**Liver metabolites in Btg2 knockout versus wild-type mice after hepatic ischemia-reperfusion (HILIC, negative ion mode)**

Btg2 (B-cell translocation gene 2) is a stress-induced antiproliferative gene whose expression rises during hepatic ischemia-reperfusion injury. The study proposes that Btg2 binds the flavin monooxygenase FMO1 and promotes its degradation, limiting taurine synthesis and favouring ferroptosis. Mice lacking Btg2 in all tissues and wild-type mice underwent liver ischemia followed by reperfusion, and whole-liver extracts were profiled by HILIC with negative-mode mass spectrometry.

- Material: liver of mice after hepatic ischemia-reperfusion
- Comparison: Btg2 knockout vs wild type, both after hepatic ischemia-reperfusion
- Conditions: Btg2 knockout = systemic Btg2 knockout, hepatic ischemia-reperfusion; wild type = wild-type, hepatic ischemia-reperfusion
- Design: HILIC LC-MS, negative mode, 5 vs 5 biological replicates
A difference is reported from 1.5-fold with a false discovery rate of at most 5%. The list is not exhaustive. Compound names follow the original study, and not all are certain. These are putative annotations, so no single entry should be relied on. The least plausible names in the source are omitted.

Of 70 compounds compared, 5 were higher and 3 lower in “Btg2 knockout” than in “wild type”.

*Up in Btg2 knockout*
molecule,factor,consistent replicates
Indoxyl sulfate,4.9×,5/5
Glycerol 3-phosphate,3.1×,5/5
6-Phosphogluconic acid,2.8×,5/5
Gly-Leu,1.9×,5/5
Uridine,1.6×,5/5

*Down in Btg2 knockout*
compound,factor,consistent replicates
Isovalerylglycine,1.7×,5/5
Kynurenic acid,1.6×,5/5
Lauric acid,1.5×,5/5

Indoxyl sulfate, the largest rise, is made from gut bacterial indole, so differences in microbiota or housing between the knockout and wild-type colonies may contribute to it. Glycerol 3-phosphate and 6-phosphogluconate, which link glycolysis to lipid synthesis and the pentose phosphate pathway, are also higher in the knockout.